**TG 16:1_30:1**

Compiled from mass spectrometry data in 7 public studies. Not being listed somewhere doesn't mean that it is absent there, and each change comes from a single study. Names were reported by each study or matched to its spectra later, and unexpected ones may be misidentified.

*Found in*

  N/TERT-1 cells (Homo sapiens): 1 study
  786-O xenograft tumor (Homo sapiens with Mus musculus): 1 study
  blood serum (Homo sapiens): 1 study
  blood plasma (Homo sapiens): 1 study
  breast cancer cell lines (Homo sapiens): 1 study
  EO771 cells (Mus musculus): 1 study
  blubber (Tursiops truncatus): 1 study

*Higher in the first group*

  6-month convalescence vs acute COVID-19, in EDTA blood plasma of adults: 1.8x (n=117)
  palmitoleic acid (5 µM, 2 days) vs DMSO, in mouse EO771 breast cancer cells: 42x (n=3)